**TG 18:2_40:5**

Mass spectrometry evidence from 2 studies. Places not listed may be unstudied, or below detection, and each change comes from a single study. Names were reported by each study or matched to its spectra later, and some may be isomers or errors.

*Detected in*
- breast cancer cell lines (Homo sapiens): 1 study
- EO771 cells (Mus musculus): 1 study

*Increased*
- palmitoleic acid (5 µM, 2 days) vs DMSO [mouse EO771 breast cancer cells]: 2.7× (n=3)